Title: Polar metabolites of normal left colon tissue from colorectal cancer patients (HILIC, negative ion mode)

Normal left-sided colon tissue was taken next to left-sided tubular adenocarcinomas during colorectal cancer surgery. Metabolites were extracted with aqueous methanol and separated by hydrophilic interaction chromatography, which retains polar compounds such as amino acids, sugars, sugar phosphates and nucleotides, then detected by high-resolution mass spectrometry in negative ion mode.

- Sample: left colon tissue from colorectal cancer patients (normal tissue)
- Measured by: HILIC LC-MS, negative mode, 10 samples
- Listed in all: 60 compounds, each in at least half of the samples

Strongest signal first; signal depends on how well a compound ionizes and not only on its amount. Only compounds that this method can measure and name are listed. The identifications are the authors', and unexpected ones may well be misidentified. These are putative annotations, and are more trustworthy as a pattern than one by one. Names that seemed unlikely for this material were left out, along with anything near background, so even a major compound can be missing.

- Taurine
- Glucose
- Glutathione
- Aspartic acid
- N-Acetylneuraminic acid
- Proline
- Leucine
- Succinic acid
- UMP
- Glycerophosphoglycerol
- Serine
- 2-Oxoglutaric acid
- Pantothenic acid
- N-Acetylglutamic acid
- Xylulose 5-phosphate
- Glu-Ser
- Cystine
- Uracil
- Asp-Ala
- Asp-Val
- S-Adenosylhomocysteine
- Glu-Gly
- Lauric acid
- CMP
- UDP-N-acetylglucosamine
- Pseudouridine
- 2-Hydroxybutyric acid
- Succinyladenosine
- Arginine
- LPA 18:1
- N-Acetylmethionine
- Methionine
- gamma-Glu-Asp
- Nicotinamide
- FA 20:2
- Glu-Pro
- LPE 18:0
- CMP-N-acetylneuraminic acid
- Glucose 6-phosphate
- Hydroxyisocaproic acid
- Orotic acid
- LPG 18:1
- cis-Aconitic acid
- Glyceric acid
- 3-Phosphoglyceric acid
- N-Formylmethionine
- GMP
- Deoxyinosine
- Fructose 6-phosphate
- Mannose 6-phosphate
- LPI 18:1
- 2-Phosphoglyceric acid
- Xanthosine
- LPI 20:4
- Sedoheptulose 7-phosphate
- Indolelactic acid
- LPI 16:0
- LPI 18:2
- LPI 18:0
- S-Cysteinosuccinic acid

Taurine, glucose and reduced glutathione give the strongest signals, followed by aspartate and N-acetylneuraminic acid, the sialic acid that caps the glycans of intestinal mucins. Intermediates of glycolysis and the pentose phosphate pathway, such as glucose 6-phosphate and sedoheptulose 7-phosphate, are detected but weak.